## Fecal metabolites of 9-week-old mice colonized with five yeast species versus germ-free mice

Germ-free C57BL/6J mice were either kept germ-free or colonized from birth, via colonized dams, with five yeasts (Candida albicans, C. glabrata, C. parapsilosis, Issatchenkia orientalis and Rhodotorula mucilaginosa) that had been linked to atopy and asthma risk in infants. Fecal pellets at 9 weeks of age were compared by untargeted HILIC LC-MS in negative ion mode to see what fungi alone contribute to the gut metabolome.

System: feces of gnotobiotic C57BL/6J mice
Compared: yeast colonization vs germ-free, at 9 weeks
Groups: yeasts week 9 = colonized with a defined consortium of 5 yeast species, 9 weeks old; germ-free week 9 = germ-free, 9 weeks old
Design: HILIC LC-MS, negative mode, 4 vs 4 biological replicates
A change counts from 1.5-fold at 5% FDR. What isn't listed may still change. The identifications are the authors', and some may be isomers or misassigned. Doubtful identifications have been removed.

Of 83 compounds compared, 6 were higher and 2 lower in “yeasts week 9” than in “germ-free week 9”.

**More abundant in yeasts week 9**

| compound | fold change | consistent replicates | q |
| --- | --- | --- | --- |
| Nicotinic acid | 30-fold | 4/4 | 7e-07 |
| Thymine | 2.3-fold | 4/4 | 0.006 |
| Cystathionine | 2.2-fold | 4/4 | 0.01 |
| Hypotaurine | 1.7-fold | 3/3 | 0.04 |
| Xanthosine | 1.6-fold | 4/4 | 0.02 |
| Pantothenic acid | 1.6-fold | 4/4 | 0.02 |

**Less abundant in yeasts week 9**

| metabolite | fold change | consistent replicates | q |
| --- | --- | --- | --- |
| Urocanic acid | 2.2-fold | 4/4 | 0.04 |
| Suberic acid | 2.2-fold | 4/4 | 0.04 |

Nicotinic acid stands out with a far larger rise than the other listed compounds. The other shifts, such as thymine, cystathionine and pantothenic acid up and urocanic and suberic acids down, are modest.